## TG O-50:1

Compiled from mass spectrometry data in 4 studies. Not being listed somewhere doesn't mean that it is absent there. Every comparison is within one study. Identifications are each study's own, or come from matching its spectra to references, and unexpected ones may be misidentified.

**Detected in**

- blood plasma (Homo sapiens) [2 studies]
- monocyte-derived macrophages (Homo sapiens with Mycobacterium tuberculosis) [1 study]
- ovary (Mytilus edulis) [1 study]

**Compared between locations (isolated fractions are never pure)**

- Mytilus edulis; ovary vs testis: 8.8× higher (n=43)